Title: Biogenic amines and polar metabolites in blood serum of cancer-free adults from a cancer screening trial

Serum was drawn from participants in a large US screening trial for prostate, lung, colorectal and ovarian cancer. These participants did not develop pancreatic cancer and served as matched controls for later cases. Polar compounds such as amino acids, acylcarnitines and other amines were profiled by hydrophilic-interaction chromatography with mass spectrometry.

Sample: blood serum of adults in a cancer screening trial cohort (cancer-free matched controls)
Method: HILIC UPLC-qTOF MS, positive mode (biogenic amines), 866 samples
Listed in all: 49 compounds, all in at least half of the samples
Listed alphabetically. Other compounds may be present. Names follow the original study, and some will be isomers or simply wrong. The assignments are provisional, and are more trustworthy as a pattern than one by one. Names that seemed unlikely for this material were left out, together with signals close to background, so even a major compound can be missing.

1-Methyladenosine; 1-Methylhistidine; 3-Methylhistidine; 5'-Methylthioadenosine; ADMA; Arginine; Caffeine; CAR 10:0; CAR 12:0; CAR 16:0; CAR 18:2; CAR 2:0; CAR 4:0; CAR 6:0; Carnitine; Cortisol; Creatinine; Cysteine; Cystine; Deoxycarnitine; Glucose; Glycerophosphocholine; Guanidoacetic acid; Histidine; Hydroxyisovalerylcarnitine; Hypoxanthine; Inosine.
Leucine; LPC 14:0; LPC 16:1; LPC 17:0; LPC 18:0; LPC 20:0; LPE 18:2; Metformin; MG 18:2; N-Methylarginine; N6,N6,N6-Trimethyllysine; N8-Acetylspermidine; Ornithine; Paraxanthine; Phenylacetylglutamine; Phenylalanine; Pipecolic acid; Proline; Sphingosine; Trigonelline; Trimethylamine N-oxide; Tryptophan.

Several detected compounds reflect diet or medication: caffeine from coffee and tea and its liver metabolite paraxanthine, trigonelline from coffee, and metformin from diabetes treatment in some participants. Trimethylamine N-oxide and phenylacetylglutamine depend on gut bacterial metabolism of dietary choline and phenylalanine.